# PI 38:7

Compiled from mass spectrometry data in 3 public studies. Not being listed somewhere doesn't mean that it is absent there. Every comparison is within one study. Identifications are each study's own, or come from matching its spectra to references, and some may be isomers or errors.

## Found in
- kidney (Mus musculus) — 1 study
- ovary (Mytilus edulis) — 1 study
- testis (Mytilus edulis) — 1 study

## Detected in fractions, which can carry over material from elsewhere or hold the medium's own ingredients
- liver, microsomes (Gadus morhua) — 1 study

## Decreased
- ischemia-reperfusion injury (45 days) vs uninjured, aged mice [kidneys of male C57BL/6J mice]: 3× (n=3)
- aged (12 months) vs young (8 weeks), both after ischemia-reperfusion injury [kidneys of male C57BL/6J mice]: 1.9× (n=3)

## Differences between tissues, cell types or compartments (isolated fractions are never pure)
- ovary vs testis [Mytilus edulis]: 12× higher (n=43)